Title: 3-Methyluridine

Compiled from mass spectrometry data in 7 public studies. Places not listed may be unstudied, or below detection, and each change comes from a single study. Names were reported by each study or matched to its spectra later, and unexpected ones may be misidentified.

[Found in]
* urine (Homo sapiens): 3 studies
* blood plasma (Homo sapiens): 2 studies
* coelomic fluid (Azumapecten farreri): 1 study
* blood serum (Homo sapiens): 1 study